# Polar metabolites in young shoots of Brassica napus (canola) measured by GC-MS

Shoots from a large, genetically diverse panel of spring-type canola breeding lines were harvested 14 days after sowing in a controlled glasshouse, pooled per line and shock-frozen. Polar metabolites were extracted with methanol, chloroform and water, derivatized by methoximation and silylation, and measured by gas chromatography coupled to time-of-flight mass spectrometry. Compounds were annotated by matching spectra and retention indices to a reference library. The profile gives a population-wide picture of primary metabolism in seedling shoots during early vegetative growth.

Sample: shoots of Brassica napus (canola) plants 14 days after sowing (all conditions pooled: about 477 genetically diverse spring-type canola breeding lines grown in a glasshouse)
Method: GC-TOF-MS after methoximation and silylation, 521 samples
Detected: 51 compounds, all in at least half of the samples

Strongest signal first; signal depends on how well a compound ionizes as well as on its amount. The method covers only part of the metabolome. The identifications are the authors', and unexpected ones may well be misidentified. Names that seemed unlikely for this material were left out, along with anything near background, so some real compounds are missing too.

1. Malic acid
2. Glutamine
3. Fructose
4. Citric acid
5. Glycine; detected in 515 of 521
6. Sucrose
7. Glucose
8. Pyroglutamic acid
9. Glutamic acid
10. Gluconolactone
11. Aspartic acid
12. Alanine
13. 2-Hydroxybutyric acid
14. Proline; detected in 515 of 521
15. Phosphate; detected in 515 of 521
16. myo-Inositol
17. Asparagine
18. Glyceric acid; detected in 515 of 521
19. Valine
20. Indole-3-acetonitrile
21. Fumaric acid
22. Isoleucine
23. Threonine
24. Spermidine
25. Phenylalanine
26. Putrescine
27. Lysine
28. Quinic acid
29. Arginine
30. Methionine
31. Tyrosine
32. 2-Oxoglutaric acid
33. S-Methylcysteine
34. Leucine; detected in 516 of 521
35. Glucose 6-phosphate
36. O-Acetylserine
37. Gluconic acid
38. Galactono-1,4-lactone
39. Maltose
40. beta-Alanine
41. Ornithine
42. Homoserine
43. Ascorbic acid
44. Fructose 6-phosphate
45. Cysteine
46. 2-Aminobutyric acid
47. Ribonic acid
48. Trehalose
49. 3-Caffeoylquinic acid
50. 5-Caffeoylquinic acid
51. 2-Hydroxyglutaric acid

Organic acids of the TCA cycle (malic and citric acid), the nitrogen-transport amino acid glutamine and the soluble sugars fructose, sucrose and glucose dominate the signal, as expected for photosynthesizing young shoots. Brassica-typical compounds such as S-methylcysteine and indole-3-acetonitrile, a product related to indole glucosinolate metabolism, are also detected. The 521 samples cover about 477 lines, so some are repeat measurements of the same line. GC-MS signals differ between compounds in derivatization and detector response, so ranks across compounds are approximate, and pyroglutamic acid can partly arise from glutamine and glutamate cyclizing during sample preparation.